## Plasma metabolites in older Han Chinese men compared with women by negative-mode reversed-phase LC-MS

Plasma from men and women in a community-based aging cohort in western China, with mixed sarcopenia status, was profiled by untargeted negative-mode reversed-phase LC-MS. Dehydroepiandrosterone sulfate (DHEA-S) is an adrenal steroid that serves as a precursor of androgens and estrogens and declines with age.

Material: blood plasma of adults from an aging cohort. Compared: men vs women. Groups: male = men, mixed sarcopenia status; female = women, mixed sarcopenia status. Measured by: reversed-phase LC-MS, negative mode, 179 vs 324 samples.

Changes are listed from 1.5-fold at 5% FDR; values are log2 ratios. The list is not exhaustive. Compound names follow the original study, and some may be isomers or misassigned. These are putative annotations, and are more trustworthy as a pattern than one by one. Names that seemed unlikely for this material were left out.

Of 69 compounds tested, 1 was higher and none lower in “male” than in “female”.

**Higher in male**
- Dehydroepiandrosterone sulfate [+0.7]

Dehydroepiandrosterone sulfate is higher in men, in line with the well-known sex difference in this adrenal androgen precursor. Because DHEA-S falls with age, any age imbalance between the sexes in the cohort could affect the size of the difference.